# 3-Hydroxybutyryl-CoA

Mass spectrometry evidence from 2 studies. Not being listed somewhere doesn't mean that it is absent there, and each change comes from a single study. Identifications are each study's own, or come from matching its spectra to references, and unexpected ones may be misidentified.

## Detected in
leaf (Solanum habrochaites)  1 study
glandular trichome (Solanum habrochaites)  1 study
leaf (Solanum lycopersicum)  1 study
glandular trichome (Solanum lycopersicum)  1 study

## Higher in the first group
ErbB2 knock-in plus ERRα knockout vs ErbB2 knock-in alone — hearts of 15-week-old male FVB mice — 2.1x (n=8)

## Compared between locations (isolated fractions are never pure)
glandular trichomes vs leaves, S. habrochaites LA1777 — Solanum habrochaites — 4.6x higher (n=3)